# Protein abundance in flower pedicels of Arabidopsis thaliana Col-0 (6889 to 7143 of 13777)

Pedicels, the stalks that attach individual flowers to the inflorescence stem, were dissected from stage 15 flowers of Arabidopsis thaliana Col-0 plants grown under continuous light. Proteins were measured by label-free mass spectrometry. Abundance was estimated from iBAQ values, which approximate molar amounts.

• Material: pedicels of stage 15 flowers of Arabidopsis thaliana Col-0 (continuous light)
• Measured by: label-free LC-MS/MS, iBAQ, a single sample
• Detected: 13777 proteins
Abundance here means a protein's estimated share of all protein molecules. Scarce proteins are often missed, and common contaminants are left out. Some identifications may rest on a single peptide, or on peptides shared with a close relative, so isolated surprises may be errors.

• RRP41 (Exosome complex component RRP41 homolog) [Q9SP08] — 6 ppm
• At5g06430 (Uncharacterized protein At5g06430) [AT5G06430] — 6 ppm
• At3g61750 (Cytochrome b561 and DOMON domain-containing protein At3g61750) [Q9M363] — 6 ppm
• HMGB9 (High mobility group B protein 9) [Q9SGS2] — 6 ppm
• DYW7 (Pentatricopeptide repeat-containing protein At1g19720) [Q9FXH1] — 6 ppm
• At1g68070 (RING-type E3 ubiquitin transferase) [AT1G68070] — 6 ppm
• At5g09890 (non-specific serine/threonine protein kinase) [AT5G09890] — 6 ppm
• At4g32680 (Transmembrane protein) [AT4G32680] — 6 ppm
• TK1B (Thymidine kinase b) [F4KBF5] — 6 ppm
• JMJ24 (E3 ubiquitin-protein ligase JMJ24) [F4HZD1] — 6 ppm
• At1g30280 (Chaperone DnaJ-domain superfamily protein) [AT1G30280] — 6 ppm
• At4g16146 (cAMP-regulated phosphoprotein 19-related protein) [AT4G16146] — 6 ppm
• VIP4 (Protein LEO1 homolog) [Q9FNQ0] — 6 ppm
• At2g31240 (Putative kinesin light chain) [AT2G31240] — 6 ppm
• At3g11530 (Vacuolar protein sorting 55 (VPS55) family protein) [AT3G11530] — 6 ppm
• At1g08390 (Uncharacterized protein At1g08390) [AT1G08390] — 6 ppm
• At1g54610 (Probable serine/threonine-protein kinase At1g54610) [Q9ZVM9] — 6 ppm
• At3g13510 ((thale cress) hypothetical protein) [AT3G13510] — 6 ppm
• At1g27100 ((thale cress) hypothetical protein) [AT1G27100] — 6 ppm
• HVA22A (HVA22-like protein a) [Q9S7V4] — 6 ppm
• PEX1 (Peroxisomal ATPase PEX1) [Q9FNP1] — 6 ppm
• At1g66900 ((thale cress) hypothetical protein) [AT1G66900] — 5.9 ppm
• GK3 (Guanylate kinase 3, chloroplastic) [Q94JM2] — 5.9 ppm
• At4g05150 (Uncharacterized protein AT4g05150) [AT4G05150] — 5.9 ppm
• MPK12 (Mitogen-activated protein kinase 12) [Q8GYQ5] — 5.9 ppm
• PRP2 (Proline-rich protein 2) [Q9SKP9] — 5.9 ppm
• MPK2 (Mitogen-activated protein kinase 2) [Q39022] — 5.9 ppm
• CHR12 (Probable ATP-dependent DNA helicase CHR12) [F4J9M5] — 5.9 ppm
• CSTF50 (Cleavage stimulation factor subunit 50) [Q8L4J2] — 5.9 ppm
• MED6 (Mediator of RNA polymerase II transcription subunit 6) [F4IXJ7] — 5.9 ppm
• At3g19800 (Large ribosomal RNA subunit accumulation protein YCED homolog 2, chloroplastic) [Q9C5M1] — 5.9 ppm
• ATILP1 [AT1G17210] — 5.9 ppm
• At5g42660 (TOD1/MUCI70 glycosyltransferase-like domain-containing protein) [AT5G42660] — 5.9 ppm
• At3g01810 (Uncharacterized protein At3g01810) [AT3G01810] — 5.9 ppm
• At4g19060 (Probable disease resistance protein At4g19060) [Q84WD3] — 5.9 ppm
• ADT3 (Arogenate dehydratase 3, chloroplastic) [Q9ZUY3] — 5.9 ppm
• At1g03400 (1-aminocyclopropane-1-carboxylate oxidase homolog 4) [Q94A78] — 5.9 ppm
• BLH9 (BEL1-like homeodomain protein 9) [Q9LZM8] — 5.9 ppm
• At1g42440 (At1g42440/F7F22_7) [AT1G42440] — 5.9 ppm
• BBD2 (Bifunctional nuclease 2) [Q93VH2] — 5.9 ppm
• At5g58190 (YTH domain-containing family protein) [AT5G58190] — 5.9 ppm
• At3g61770 ((thale cress) hypothetical protein) [AT3G61770] — 5.9 ppm
• At4g19185 (WAT1-related protein At4g19185) [Q8W4R9] — 5.9 ppm
• At2g17033 (Pentatricopeptide repeat-containing protein At2g17033) [Q8GWA9] — 5.9 ppm
• HEXO2 (Beta-hexosaminidase 2) [Q9SYK0] — 5.9 ppm
• HUA1 (Zinc finger CCCH domain-containing protein 37) [Q941Q3] — 5.9 ppm
• At1g79080 (Pentatricopeptide repeat-containing protein At1g79080, chloroplastic) [A3KPF8] — 5.9 ppm
• ENODL1 (Early nodulin-like protein 1) [Q9FN39] — 5.9 ppm
• TIP2-2 (Probable aquaporin TIP2-2) [Q41975] — 5.9 ppm
• At1g78180 (Probable mitochondrial adenine nucleotide transporter BTL2) [Q9C9R4] — 5.9 ppm
• At4g11270 (Uncharacterized protein At4g11270) [AT4G11270] — 5.9 ppm
• At2g45630 (Putative glycerate dehydrogenase) [AT2G45630] — 5.9 ppm
• TAR2 (Tryptophan aminotransferase-related protein 2) [Q94A02] — 5.9 ppm
• At2g40090 (Putative ABC1 protein At2g40090) [O04212] — 5.8 ppm
• SLP1 (Shewanella-like protein phosphatase 1) [Q8L774] — 5.8 ppm
• AUG3 (AUGMIN subunit 3) [Q0WQE7] — 5.8 ppm
• TOUSLED (Serine/threonine-protein kinase TOUSLED) [Q39238] — 5.8 ppm
• RUS1 (Protein root UVB sensitive 1, chloroplastic) [Q7X6P3] — 5.8 ppm
• UTR3 (UDP-galactose/UDP-glucose transporter 3) [Q9M9S6] — 5.8 ppm
• EREL1 (PX domain-containing protein EREL1) [F4JTJ2] — 5.8 ppm
• At5g08400 (Uncharacterized protein) [AT5G08400] — 5.8 ppm
• BET11 (Bet1-like SNARE 1-1) [Q9M2J9] — 5.8 ppm
• At2g43620 (Endochitinase At2g43620) [O22841] — 5.8 ppm
• OPR2 (12-oxophytodienoate reductase 2) [Q8GYB8] — 5.8 ppm
• DER2.2 (Derlin-2.2) [Q9ZS88] — 5.8 ppm
• WIT1 (WPP domain-interacting tail-anchored protein 1) [Q8L7E5] — 5.8 ppm
• GNAT3 (GCN5-related N-acetyltransferase 3, chloroplastic) [Q940H2] — 5.8 ppm
• PIN4 (Auxin efflux carrier component 4) [Q8RWZ6] — 5.8 ppm
• AAE2 (Isovalerate--CoA ligase AAE2) [Q9SEY5] — 5.8 ppm
• MTERF8 (Transcription termination factor MTERF8, chloroplastic) [Q9FK23] — 5.8 ppm
• VPS37-1 (Vacuolar protein-sorting-associated protein 37 homolog 1) [Q9SCP9] — 5.8 ppm
• COIL (Coilin) [Q8RWK8] — 5.8 ppm
• At1g49730 (Probable receptor-like protein kinase At1g49730) [Q9FX99] — 5.8 ppm
• PPA1 (Soluble inorganic pyrophosphatase 1) [Q93V56] — 5.8 ppm
• MED26C (Probable mediator of RNA polymerase II transcription subunit 26c) [F4KFC7] — 5.8 ppm
• PRT6 (E3 ubiquitin-protein ligase PRT6) [F4KCC2] — 5.8 ppm
• OPT7 (Oligopeptide transporter 7) [O82485] — 5.8 ppm
• At5g05570 (V-SNARE coiled-coil homology domain-containing protein) [AT5G05570] — 5.8 ppm
• MCM7 (DNA replication licensing factor MCM7) [P43299] — 5.8 ppm
• CKL8 (Casein kinase 1-like protein 8) [Q9LSX4] — 5.8 ppm
• At3g53220 (Thioredoxin-like 3-3) [Q8LCH9] — 5.8 ppm
• GUX3 (Putative UDP-glucuronate:xylan alpha-glucuronosyltransferase 3) [Q8W4A7] — 5.8 ppm
• At5g48840 (Pantoate--beta-alanine ligase) [Q9FKB3] — 5.8 ppm
• At5g11700 (Uncharacterized protein At5g11700) [AT5G11700] — 5.8 ppm
• At4g09340 (Uncharacterized protein AT4g09340) [AT4G09340] — 5.8 ppm
• At1g53710 (Calcineurin-like metallo-phosphoesterase superfamily protein) [AT1G53710] — 5.8 ppm
• At5g10060 (Uncharacterized protein At5g10060) [AT5G10060] — 5.8 ppm
• At5g14600 (tRNA (adenine(58)-N(1))-methyltransferase) [AT5G14600] — 5.8 ppm
• At5g65910 (BSD domain-containing protein) [AT5G65910] — 5.8 ppm
• CHX6b (Cation/H(+) antiporter 6B) [P0CG16] — 5.8 ppm
• ENDO5 (Endonuclease 5) [F4JJL3] — 5.8 ppm
• At5g10830 ((thale cress) hypothetical protein) [AT5G10830] — 5.8 ppm
• NPGR2 (Protein NPGR2) [Q66GN3] — 5.7 ppm
• PAL3 (Phenylalanine ammonia-lyase 3) [P45725] — 5.7 ppm
• At2g19385 (At2g19385) [AT2G19385] — 5.7 ppm
• DIN4 (2-oxoisovalerate dehydrogenase subunit beta 2, mitochondrial) [Q9LDY2] — 5.7 ppm
• AT1G61990 — 5.7 ppm
• At1g51840 (Malectin-like domain-containing protein) [AT1G51840] — 5.7 ppm
• AMSH3 (AMSH-like ubiquitin thioesterase 3) [Q5PNU3] — 5.7 ppm
• RH51 (DEAD-box ATP-dependent RNA helicase 51) [Q9LIH9] — 5.7 ppm
• SHM7 (Serine hydroxymethyltransferase 7) [Q84WV0] — 5.7 ppm
• PME21 (Probable pectinesterase/pectinesterase inhibitor 21) [Q8GX86] — 5.7 ppm
• AT4G24370 — 5.7 ppm
• At1g02960 (Kinetochore protein) [AT1G02960] — 5.7 ppm
• AT1G78880 — 5.7 ppm
• SPI (Protein SPIRRIG) [F4HZB2] — 5.7 ppm
• RAF20 (RAF-like serine/threonine-protein kinase 20) [Q9SAJ2] — 5.7 ppm
• CSLC5 (Probable xyloglucan glycosyltransferase 5) [Q9SB75] — 5.7 ppm
• At1g20770 (Vacuolar ATPase assembly protein VMA22) [AT1G20770] — 5.7 ppm
• At1g70100 (Neurofilament heavy protein) [AT1G70100] — 5.7 ppm
• D6PKL1 (Serine/threonine-protein kinase D6PKL1) [Q9SUA3] — 5.7 ppm
• At5g10630 (Uncharacterized protein At5g10630) [AT5G10630] — 5.7 ppm
• MAP65-7 (65-kDa microtubule-associated protein 7) [Q8L836] — 5.7 ppm
• At5g61450 (P-loop containing nucleoside triphosphate hydrolases superfamily protein) [AT5G61450] — 5.7 ppm
• ORP3A (Oxysterol-binding protein-related protein 3A) [Q9LZM1] — 5.7 ppm
• PIP2-5 (Probable aquaporin PIP2-5) [Q9SV31] — 5.7 ppm
• LOX5 (Linoleate 9S-lipoxygenase 5) [Q9LUW0] — 5.7 ppm
• At4g01650 (Polyketide cyclase / dehydrase and lipid transport protein) [AT4G01650] — 5.7 ppm
• At4g17480 (Alpha/beta-Hydrolases superfamily protein) [AT4G17480] — 5.7 ppm
• At4g37020 (Uncharacterized protein) [AT4G37020] — 5.7 ppm
• PME7 (Probable pectinesterase/pectinesterase inhibitor 7) [Q9SRX4] — 5.7 ppm
• MTN2 (5'-methylthioadenosine/S-adenosylhomocysteine nucleosidase) [Q7XA67] — 5.7 ppm
• At1g04200 (Dymeclin) [AT1G04200] — 5.7 ppm
• At5g22120 (Uncharacterized protein At5g22120) [AT5G22120] — 5.7 ppm
• At1g71900 (Probable magnesium transporter NIPA4) [Q94AH3] — 5.7 ppm
• HVA22I (HVA22-like protein i) [Q8LE10] — 5.7 ppm
• At4g29400 (Oxidoreductase/transition metal ion-binding protein (DUF3531)) [AT4G29400] — 5.7 ppm
• At3g51580 ((thale cress) hypothetical protein) [AT3G51580] — 5.6 ppm
• At4g35335 (CMP-sialic acid transporter 4) [F4JN00] — 5.6 ppm
• NERD (Zinc finger CCCH domain-containing protein 19) [Q9SIV5] — 5.6 ppm
• RLP44 (Receptor-like protein 44) [Q9M2Y3] — 5.6 ppm
• At4g25180 (At4g25180) [AT4G25180] — 5.6 ppm
• ARR4 (Two-component response regulator ARR4) [O82798] — 5.6 ppm
• GTS1 (WD repeat-containing protein GTS1) [Q944S2] — 5.6 ppm
• OFUT31 (O-fucosyltransferase 31) [Q7Y030] — 5.6 ppm
• At1g69523 (At1g69520/F10D13_17) [AT1G69523] — 5.6 ppm
• At5g52370 (28S ribosomal S34 protein) [AT5G52370] — 5.6 ppm
• PILS7 (Protein PIN-LIKES 7) [Q9FKY4] — 5.6 ppm
• At5g22050 ((thale cress) hypothetical protein) [AT5G22050] — 5.6 ppm
• FAD8 (Temperature-sensitive sn-2 acyl-lipid omega-3 desaturase (ferredoxin), chloroplastic) [P48622] — 5.6 ppm
• At2g05260 ((thale cress) hypothetical protein) [AT2G05260] — 5.6 ppm
• At3g15710 (signal peptidase I) [AT3G15710] — 5.6 ppm
• At3g11620 (Alpha/beta-Hydrolases superfamily protein) [AT3G11620] — 5.6 ppm
• At1g63810 (Nucleolar protein) [AT1G63810] — 5.6 ppm
• PER29 (Peroxidase 29) [Q9LSP0] — 5.6 ppm
• AT3G55190 — 5.6 ppm
• At1g72500 (Inter alpha-trypsin inhibitor, heavy chain-like protein) [AT1G72500] — 5.6 ppm
• At3g53100 (GDSL esterase/lipase At3g53100) [Q0WPI9] — 5.6 ppm
• CuAOgamma1 (Amine oxidase [copper-containing] gamma 1) [Q8H1H9] — 5.6 ppm
• At2g32000 (DNA topoisomerase 3-beta) [F4ISQ7] — 5.6 ppm
• CDS2 (Phosphatidate cytidylyltransferase 2) [O49639] — 5.6 ppm
• At5g16930 (AAA+ ATPase domain-containing protein) [AT5G16930] — 5.6 ppm
• At1g11210 (DUF4408 domain-containing protein) [AT1G11210] — 5.6 ppm
• At1g08570 (Thioredoxin-like 1-1, chloroplastic) [O64654] — 5.6 ppm
• MUCI70 (Probable hexosyltransferase MUCI70) [Q9FZ97] — 5.6 ppm
• TRB1 (Telomere repeat-binding factor 1) [Q8VWK4] — 5.6 ppm
• At5g55860 (WEB family protein At5g55860) [Q9LVQ4] — 5.6 ppm
• At1g73460 (Uncharacterized protein At1g73460) [AT1G73460] — 5.6 ppm
• At5g48680 (At5g48680) [AT5G48680] — 5.6 ppm
• At1g11330 (G-type lectin S-receptor-like serine/threonine-protein kinase At1g11330) [Q9SXB8] — 5.6 ppm
• At3g04820 (Pseudouridine synthase family protein) [AT3G04820] — 5.6 ppm
• CPK9 (Calcium-dependent protein kinase 9) [Q38868] — 5.6 ppm
• At5g51140 (RNA pseudouridine synthase 7) [Q9LU60] — 5.6 ppm
• PDP2 (PWWP domain-containing protein 2) [Q9SF36] — 5.6 ppm
• CAMTA6 (Calmodulin-binding transcription activator 6) [Q9LSP8] — 5.6 ppm
• CRWN2 (Protein CROWDED NUCLEI 2) [Q9SAF6] — 5.6 ppm
• At4g31540 (Exocyst subunit Exo70 family protein) [AT4G31540] — 5.6 ppm
• MES14 (Putative methylesterase 14, chloroplastic) [Q9FVW3] — 5.6 ppm
• VAMP722 (Vesicle-associated membrane protein 722) [P47192] — 5.6 ppm
• CYP71B34 (Cytochrome P450 71B34) [Q9LIP6] — 5.6 ppm
• At4g20720 (GD3B) [AT4G20720] — 5.6 ppm
• At2g46230 (At2g46230/T3F17.12) [AT2G46230] — 5.6 ppm
• At2g44200 (At2g44200/F6E13.34) [AT2G44200] — 5.6 ppm
• At5g25040 (Probable folate-biopterin transporter 5) [F4KIL8] — 5.6 ppm
• SCO2 (Protein disulfide-isomerase SCO2) [Q93YN0] — 5.6 ppm
• IJ (Protein Iojap, chloroplastic) [Q9LDY9] — 5.6 ppm
• SVR1 (Putative ribosomal large subunit pseudouridine synthase SVR1, chloroplastic) [Q8L960] — 5.6 ppm
• CBSCBSPB1 (CBS domain-containing protein CBSCBSPB1) [Q9FMV3] — 5.6 ppm
• At1g71180 (Probable 3-hydroxyisobutyrate dehydrogenase-like 3, mitochondrial) [Q949M8] — 5.6 ppm
• EIF3B-2 [AT5G25780] — 5.6 ppm
• ENAP1 (Trihelix transcription factor ENAP1) [Q8VZI9] — 5.5 ppm
• At1g16700 (NADH dehydrogenase [ubiquinone] iron-sulfur protein 8-B, mitochondrial) [Q9FX83] — 5.5 ppm
• ZHD5 (Zinc-finger homeodomain protein 5) [Q9FRL5] — 5.5 ppm
• At1g02270 (Uncharacterized calcium-binding protein At1g02270) [O81916] — 5.5 ppm
• CYP63 (Peptidyl-prolyl cis-trans isomerase CYP63) [Q9LY75] — 5.5 ppm
• At2g46560 (Uncharacterized protein At2g46560) [AT2G46560] — 5.5 ppm
• MIEL1 (E3 ubiquitin-protein ligase MIEL1) [Q8VZK0] — 5.5 ppm
• At1g05960 (ARM repeat superfamily protein) [AT1G05960] — 5.5 ppm
• CYP71B5 (Cytochrome P450 71B5) [O65784] — 5.5 ppm
• SSP5 [AT5G11860] — 5.5 ppm
• At5g52180 (Dbj|BAA83359.1) [AT5G52180] — 5.5 ppm
• At5g19950 (Tudor domain protein (DUF1767)) [AT5G19950] — 5.5 ppm
• COL10 (Zinc finger protein CONSTANS-LIKE 10) [Q9LUA9] — 5.5 ppm
• EXPA10 (Expansin-A10) [Q9LDR9] — 5.5 ppm
• HPAT3 (Hydroxyproline O-arabinosyltransferase 3) [Q9FY51] — 5.5 ppm
• POB1 (BTB/POZ domain-containing protein POB1) [Q9FPW6] — 5.5 ppm
• CYCH1-1 (Cyclin-H1-1) [Q8W5S1] — 5.5 ppm
• HCS1 (Biotin--protein ligase 1, chloroplastic) [Q9SL92] — 5.5 ppm
• BET12 (Bet1-like SNARE 1-2) [Q94CG2] — 5.5 ppm
• GTE7 (Transcription factor GTE7) [Q7Y214] — 5.5 ppm
• HCF107 (Protein high chlorophyll fluorescent 107) [Q8RWG2] — 5.5 ppm
• SQE1 (Squalene epoxidase 1) [Q9SM02] — 5.5 ppm
• At3g57790 (Pectin lyase-like superfamily protein) [AT3G57790] — 5.5 ppm
• MED11 (Mediator of RNA polymerase II transcription subunit 11) [Q6ID77] — 5.5 ppm
• At4g32750 ((thale cress) hypothetical protein) [AT4G32750] — 5.5 ppm
• EMB2759 [AT5G63050] — 5.5 ppm
• CDKD-2 (Cyclin-dependent kinase D-2) [Q9C9M7] — 5.5 ppm
• NUP88 (Nuclear pore complex protein NUP88) [Q9FFK6] — 5.5 ppm
• PUX13 (Plant UBX domain-containing protein 13) [Q9C5G7] — 5.5 ppm
• SDN3 (Small RNA degrading nuclease 3) [Q8RXK2] — 5.5 ppm
• At5g10910 (MraW methylase family protein) [AT5G10910] — 5.5 ppm
• APR3 (5'-adenylylsulfate reductase 3, chloroplastic) [P92980] — 5.5 ppm
• At5g24060 (Pentatricopeptide repeat (PPR) superfamily protein) [AT5G24060] — 5.5 ppm
• SK1 (Shikimate kinase 1, chloroplastic) [Q9SJ05] — 5.5 ppm
• At2g45260 (Myosin-4 protein (DUF641)) [AT2G45260] — 5.5 ppm
• At3g15351 (Uncharacterized protein) [AT3G15351] — 5.5 ppm
• At5g17060 (ADP-ribosylation factor) [AT5G17060] — 5.5 ppm
• CER16 (Protein ECERIFERUM 16) [F4K8S5] — 5.5 ppm
• At5g11070 (Uncharacterized protein At5g11070) [AT5G11070] — 5.4 ppm
• At3g19310 (MAP3K protein kinase-like protein) [AT3G19310] — 5.4 ppm
• At5g66330 (Leucine-rich repeat (LRR) family protein) [AT5G66330] — 5.4 ppm
• UBP8 (Ubiquitin carboxyl-terminal hydrolase 8) [Q9C585] — 5.4 ppm
• PDPK2 (3-phosphoinositide-dependent protein kinase 2) [Q4V3C8] — 5.4 ppm
• At5g26800 (At5g26800) [AT5G26800] — 5.4 ppm
• MED16 (Mediator of RNA polymerase II transcription subunit 16) [F4JGZ1] — 5.4 ppm
• At3g27700 (Zinc finger CCCH domain-containing protein 41) [Q9LVX1] — 5.4 ppm
• VAMP726 (Putative vesicle-associated membrane protein 726) [Q9MAS5] — 5.4 ppm
• At1g60690 (Probable aldo-keto reductase 3) [O22707] — 5.4 ppm
• XYN1 (Endo-1,4-beta-xylanase 1) [A0A1P8AWH8] — 5.4 ppm
• RPS2D (Small ribosomal subunit protein uS5w) [Q9SCM3] — 5.4 ppm
• ERDJ3A (DnaJ protein ERDJ3A) [Q9SR96] — 5.4 ppm
• PCN (WD repeat-containing protein PCN) [Q8RXU6] — 5.4 ppm
• At1g53880 (Translation initiation factor eIF2B subunit alpha) [AT1G53880] — 5.4 ppm
• At5g44450 (Alpha N-terminal protein methyltransferase 1) [Q5PP70] — 5.4 ppm
• SUVH9 (Histone-lysine N-methyltransferase family member SUVH9) [Q9T0G7] — 5.4 ppm
• AT3G49990 — 5.4 ppm
• VPS20.2 (Vacuolar protein sorting-associated protein 20 homolog 2) [Q9FY89] — 5.4 ppm
• NUDT9 (Nudix hydrolase 9) [Q8VYR2] — 5.4 ppm
• At3g13230 (At3g13230) [AT3G13230] — 5.4 ppm
• CCS1 (Cytochrome c biogenesis protein CCS1, chloroplastic) [Q9XIA4] — 5.4 ppm
• DTX33 (Protein DETOXIFICATION 33) [Q9SX83] — 5.4 ppm
• At3g16565 (Threonyl and alanyl tRNA synthetase second additional domain-containing protein) [AT3G16565] — 5.4 ppm
• At1g17130 (Splicing factor YJU2) [AT1G17130] — 5.4 ppm
• MLO2 (MLO-like protein 2) [Q9SXB6] — 5.4 ppm
• TTL3 (Inactive TPR repeat-containing thioredoxin TTL3) [Q9SIN1] — 5.4 ppm
• GA2 (Ent-kaur-16-ene synthase, chloroplastic) [Q9SAK2] — 5.4 ppm
• At4g33625 (At4g33625) [AT4G33625] — 5.4 ppm
• GPT [AT2G41490] — 5.4 ppm
• RNR1 (Ribonucleoside-diphosphate reductase large subunit) [Q9SJ20] — 5.4 ppm
• At2g21640 (Marker for oxidative stress response protein) [AT2G21640] — 5.4 ppm
• ALA2 (Phospholipid-transporting ATPase 2) [P98205] — 5.4 ppm
• At3g60360 (Probable U3 small nucleolar RNA-associated protein 11) [Q9M223] — 5.4 ppm
• At4g27750 (ISI1) [AT4G27750] — 5.4 ppm
• At3g17365 (S-adenosyl-L-methionine-dependent methyltransferases superfamily protein) [AT3G17365] — 5.4 ppm
• At3g02930 (WEB family protein At3g02930, chloroplastic) [Q9M8T5] — 5.4 ppm